## Shoot primary metabolites of wild-type Arabidopsis thaliana after 3 days of water withholding

Soil-grown Arabidopsis thaliana Col-0 plants were either watered normally or had water withheld, and shoots were harvested on the third day. Polar primary metabolites were profiled by gas chromatography time-of-flight mass spectrometry after derivatization, with amounts normalized to an internal standard and to fresh weight.

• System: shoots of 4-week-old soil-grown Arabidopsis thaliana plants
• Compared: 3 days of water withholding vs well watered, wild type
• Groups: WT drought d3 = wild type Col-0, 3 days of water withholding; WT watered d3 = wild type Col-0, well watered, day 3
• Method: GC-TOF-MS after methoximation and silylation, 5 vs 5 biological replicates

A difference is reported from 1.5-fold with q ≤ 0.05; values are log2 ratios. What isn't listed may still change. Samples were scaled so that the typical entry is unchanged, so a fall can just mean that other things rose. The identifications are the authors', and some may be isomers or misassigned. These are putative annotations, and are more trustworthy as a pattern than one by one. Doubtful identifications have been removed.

Of 65 compounds tested, 2 were higher and none lower in “WT drought d3” than in “WT watered d3”.

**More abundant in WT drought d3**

| Name | Log2 fold change | Same direction in |
| --- | --- | --- |
| Raffinose | +2.1 | 5/5 |
| Proline | +1.8 | 5/5 |

Raffinose and proline rose at this early stage of drought. Both are classic compatible solutes that plants build up as water becomes limiting. Because values are expressed per fresh weight, some of any rise may reflect tissue water loss as well as synthesis.